N-Acetylglutamine

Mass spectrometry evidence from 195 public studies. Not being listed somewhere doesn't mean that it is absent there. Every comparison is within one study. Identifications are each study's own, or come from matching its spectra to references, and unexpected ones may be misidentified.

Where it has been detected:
* blood plasma (Homo sapiens) — 23 studies
* feces (Homo sapiens) — 18 studies
* blood serum (Mus musculus) — 16 studies
* blood serum (Homo sapiens) — 15 studies
* feces (Mus musculus) — 14 studies
* liver (Mus musculus) — 13 studies
* urine (Homo sapiens) — 10 studies
* blood plasma (Mus musculus) — 7 studies
* cecal contents (Mus musculus) — 3 studies
* head (Drosophila melanogaster) — 2 studies
* cecal contents (Gallus gallus) — 2 studies
* HEK293 cells (Homo sapiens) — 2 studies
* breast milk (Homo sapiens) — 2 studies
* hepatocellular carcinoma (Mus musculus) — 2 studies
* gastrocnemius muscle (Mus musculus) — 2 studies
* quadriceps muscle (Mus musculus) — 2 studies
* brain (Mus musculus) — 2 studies
* grain (Oryza sativa) — 2 studies
* blood serum (Rattus norvegicus) — 2 studies
* cultured cells (Staphylococcus aureus) — 2 studies
* blood serum (Sus scrofa) — 2 studies
* leaf (Amaranthus caudatus) — 1 study
* seed (Amaranthus caudatus) — 1 study
* leaf (Amaranthus cruentus) — 1 study
* seed (Amaranthus cruentus) — 1 study
* leaf (Amaranthus hypochondriacus) — 1 study
* seed (Amaranthus hypochondriacus) — 1 study
* taproot (Beta vulgaris) — 1 study
* blood serum (Canis lupus familiaris) — 1 study
* rumen fluid (Capra hircus) — 1 study
* cultured cells (Comamonas testosteroni) — 1 study
* whole body (Drosophila melanogaster) — 1 study
* hemolymph (Drosophila melanogaster) — 1 study
* brain (Eleutheronema tetradactylum) — 1 study
* blood plasma (Equus caballus) — 1 study
* feces (Felis catus) — 1 study
* blood serum (Gallus gallus) — 1 study
* cecum (Gallus gallus) — 1 study
* Huh7 cells (Homo sapiens) — 1 study
* colostrum (Homo sapiens) — 1 study
* HK-2 cells (Homo sapiens) — 1 study
* diabetic foot ulcer (Homo sapiens with Staphylococcus aureus) — 1 study
* monocytes (Homo sapiens) — 1 study
* seminal plasma (Homo sapiens) — 1 study
* nasal lavage fluid (Homo sapiens) — 1 study
* Ramos cells (Homo sapiens) — 1 study
* B cells (Homo sapiens with Human gammaherpesvirus 4) — 1 study
* PC-3M cells (Homo sapiens) — 1 study
* skin (Homo sapiens) — 1 study
* patient-derived xenograft tumor (Homo sapiens with Mus musculus) — 1 study
* breast tumor (Homo sapiens) — 1 study
* leukocytes (Homo sapiens) — 1 study
* cerebrospinal fluid (Homo sapiens) — 1 study
* cerebrospinal fluid (Homo sapiens with Trypanosoma brucei) — 1 study
* blood plasma (Homo sapiens with Trypanosoma brucei) — 1 study
* saliva (Homo sapiens) — 1 study
* MCF-7 cells (Homo sapiens) — 1 study
* MDA-MB-231 cells (Homo sapiens) — 1 study
* glioblastoma xenograft (Homo sapiens with Mus musculus) — 1 study
* ascending aorta (Homo sapiens) — 1 study
* colorectum (Homo sapiens) — 1 study
* OVCAR-8 cells (Homo sapiens) — 1 study
* 786-O cells (Homo sapiens) — 1 study
* pancreas (Homo sapiens) — 1 study
* Panc 10.05 cells (Homo sapiens) — 1 study
* ISE6 cells (Ixodes scapularis) — 1 study
* ISE6 cells (Ixodes scapularis with Anaplasma phagocytophilum) — 1 study
* ISE6 cells (Ixodes scapularis with Borrelia burgdorferi) — 1 study
* ISE6 cells (Ixodes scapularis with Rickettsia buchneri) — 1 study
* intestinal contents (Larimichthys crocea) — 1 study
* anterior insular cortex (Macaca fascicularis) — 1 study
* parietal cortex (Macaca fascicularis) — 1 study
* primary visual cortex (Macaca fascicularis) — 1 study
* seed (Medicago truncatula) — 1 study
* feces (Mus musculus with Romboutsia ilealis) — 1 study
* sperm (Mus musculus) — 1 study
* heart left ventricle (Mus musculus) — 1 study
* medial prefrontal cortex (Mus musculus) — 1 study
* intestinal contents (Mus musculus) — 1 study
* intestine (Mus musculus) — 1 study
* lung (Mus musculus) — 1 study
* gut contents (Mus musculus) — 1 study
* colon contents (Mus musculus) — 1 study
* lens (Mus musculus) — 1 study
* epididymal white adipose tissue (Mus musculus) — 1 study
* skeletal muscle (Mus musculus) — 1 study
* visceral white adipose tissue (Mus musculus) — 1 study
* embryonic stem cells (Mus musculus) — 1 study
* prostate (Mus musculus) — 1 study
* placenta (Mus musculus) — 1 study
* fetal serum (Mus musculus) — 1 study
* cerebral cortex (Mus musculus) — 1 study
* embryonic fibroblasts (Mus musculus) — 1 study
* peritoneal macrophages (Mus musculus) — 1 study
* striatum (Mus musculus) — 1 study
* heart (Mus musculus) — 1 study
* longissimus dorsi muscle (Oryctolagus cuniculus) — 1 study
* cecal content (Rattus norvegicus) — 1 study
* urine (Rattus norvegicus) — 1 study
* blood plasma (Rattus norvegicus) — 1 study
* cultured cells (Saccharomyces cerevisiae) — 1 study
* cultured cells (Salmonella enterica) — 1 study
* intestinal contents (Siniperca chuatsi) — 1 study
* cultured cells (Sulfitobacter sp.) — 1 study
* milk (Sus scrofa) — 1 study
* heart (Sus scrofa) — 1 study
* leaf (Vitis vinifera) — 1 study
* cultured cells (microbial community) — 1 study
* supragingival dental plaque (microbial community with Homo sapiens) — 1 study

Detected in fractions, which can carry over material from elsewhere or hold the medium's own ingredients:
* cultured cells, culture medium (Enterococcus faecalis) — 1 study
* HCE-T cells, culture medium (Homo sapiens) — 1 study
* cultured cells, culture medium (Morganella morganii) — 1 study
* cultured cells, culture medium (Proteus mirabilis) — 1 study
* cultured cells, culture medium (Providencia stuartii) — 1 study
* cultured cells, culture medium (Staphylococcus aureus) — 1 study

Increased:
* after maximal exercise vs at rest, endurance athletes [venous blood serum of healthy adult men]: 1.7× (n=11)
* after maximal exercise vs at rest, sprinters [venous blood serum of healthy adult men]: 1.7× (n=8)
* high-fat diet vs control diet, both Hi-MYC [blood serum of 24-week-old FVB mice]: 2.6× (n=6)
* human serum vs RPMI medium [Staphylococcus aureus strain BPH2760 cells]: 1.9× (n=6)
* tylosin-selected macrolide-resistant strain vs sensitive parent strain [Streptococcus suis ATCC 700794 cells grown in Todd-Hewitt broth to exponential phase]: 26× (n=6)
* inflammatory bowel disease vs healthy controls [human feces]: 7.3× (n=43)
* black rice varieties vs brown rice varieties [mature unmilled grains of Asian rice (Oryza sativa) varieties]: 1.9× (n=4)
* hyperosmotic 380 mOsm vs 280 mOsm control (24 h) [human IOBA-NHC conjunctival epithelial cells]: 1.8× (n=5)
* hyperosmotic 480 mOsm vs 280 mOsm control (24 h) [human IOBA-NHC conjunctival epithelial cells]: 2.1× (n=5)
* cultivar Emerald Tassels vs Coral Fountain [leaves of 2-month-old greenhouse-grown Amaranthus caudatus plants]: 1.8× (n=3)
* esca scorched leaves vs healthy vines [leaves of field-grown Vitis vinifera 'Malvasia Fina' vines]: 9.1× (n=6)
* esca scorched vs chlorotic leaves [leaves of field-grown Vitis vinifera 'Malvasia Fina' vines]: 7.7× (n=6)
* yogurt (fermented) vs non-fermented milk [lyophilized dairy products made from cow's milk]: quantified only in yogurt (n=5)
* KMT9α siRNA knockdown vs control siRNA (72 h) [human PC-3M prostate cancer cells]: 2.6× (n=6)
* 120 d storage at 5 °C vs at harvest [taproots of greenhouse-grown sugarbeet (Beta vulgaris) plants]: 4× (n=6)
* 40 d storage at 12 °C vs at harvest [taproots of greenhouse-grown sugarbeet (Beta vulgaris) plants]: 2.2× (n=6)
* 120 d storage at 12 °C vs at harvest [taproots of greenhouse-grown sugarbeet (Beta vulgaris) plants]: 4.6× (n=6)
* high sugar diet (7 days) vs control diet, both fasted [bodies (thorax and abdomen) of adult male Drosophila melanogaster (w1118CS)]: 1.6× (n=5)

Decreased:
* CHML knockout vs parental [human Huh7 hepatocellular carcinoma cells]: 1.8× (n=6)
* postnatal day 3 vs embryonic day 18 [lenses of wild-type C57BL/6J mice]: 1.9× (n=4)
* PDAC tumor vs non-tumor pancreatic tissue [pancreatic tissue from patients with pancreatic ductal adenocarcinoma]: 1.5× (n=33)
* chronic kidney disease vs healthy [human urine]: 1.8× (n=9)